**Isocitric lactone**

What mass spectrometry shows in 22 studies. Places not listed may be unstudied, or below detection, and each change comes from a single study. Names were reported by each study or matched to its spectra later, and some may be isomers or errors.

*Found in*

- blood plasma (Homo sapiens)	4 studies
- blood serum (Mus musculus)	4 studies
- urine (Homo sapiens)	3 studies
- taproot (Beta vulgaris)	1 study
- milk (Bos taurus)	1 study
- feces (Homo sapiens)	1 study
- patient-derived xenograft tumor (Homo sapiens with Mus musculus)	1 study
- glioblastoma xenograft (Homo sapiens with Mus musculus)	1 study
- flower (Kalanchoe fedtschenkoi)	1 study
- root tip (Kalanchoe fedtschenkoi)	1 study
- seed (Medicago truncatula)	1 study
- gastrocnemius muscle (Mus musculus)	1 study
- prostate (Mus musculus)	1 study
- fetal serum (Mus musculus)	1 study
- quadriceps muscle (Mus musculus)	1 study
- brain (Mus musculus)	1 study
- striatum (Mus musculus)	1 study
- grain (Oryza sativa)	1 study
- leaf (Vitis vinifera)	1 study

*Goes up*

- calorie restriction in two meals (fasted overnight) vs ad libitum feeding (not fasted) — blood serum of 87-week-old female C57BL/6J mice — 1.6× (n=8)
- antibiotic treatment vs untreated — feces of female C57BL/6J mice — quantified only in antibiotics (n=8)
- black rice varieties vs brown rice varieties — mature unmilled grains of Asian rice (Oryza sativa) varieties — 48× (n=4)
- black rice varieties vs red rice varieties — mature unmilled grains of Asian rice (Oryza sativa) varieties — 40× (n=24)

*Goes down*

- yogurt (fermented) vs non-fermented milk — lyophilized dairy products made from cow's milk — 4.1× (n=5)
- Hi-MYC vs wild type, both on control diet — dorsolateral prostate lobes of 24-week-old FVB mice — 2.7× (n=6)
- Hi-MYC vs wild type, both on high-fat diet — dorsolateral prostate lobes of 24-week-old FVB mice — 2.2× (n=6)

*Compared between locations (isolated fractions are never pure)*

- root tip vs mature leaf — Kalanchoe fedtschenkoi — 7.4× lower (n=3)
- stem vs mature leaf — Kalanchoe fedtschenkoi — 42× lower (n=3)